== Glycohyodeoxycholic acid ==

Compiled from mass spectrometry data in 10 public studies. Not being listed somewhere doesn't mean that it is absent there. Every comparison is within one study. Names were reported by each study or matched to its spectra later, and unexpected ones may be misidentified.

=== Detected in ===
feces (Homo sapiens) | 3 studies
umbilical cord blood (Homo sapiens) | 1 study
meconium (Homo sapiens) | 1 study
blood serum (Homo sapiens) | 1 study
feces (Rattus norvegicus) | 1 study
liver (Rattus norvegicus) | 1 study
ileal contents (Rattus norvegicus) | 1 study
blood serum (Rattus norvegicus) | 1 study
blood serum (Sus scrofa) | 1 study
jejunal contents (Sus scrofa with Limosilactobacillus vaginalis) | 1 study
feces (Sus scrofa) | 1 study
heart (Sus scrofa) | 1 study

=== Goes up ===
jejunal contents of neonatal piglets; oral L. vaginalis strain 244 vs PEDV infection alone: 42-fold (n=3)
liver of male Sprague-Dawley rats with high-fat diet-induced hyperlipidemia; phytosterols (500 mg/kg/day, 13 weeks) vs vehicle, both on a high-fat diet: 780-fold (n=6)

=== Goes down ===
feces of human infants; cholestatic jaundice vs healthy: 2-fold (n=16)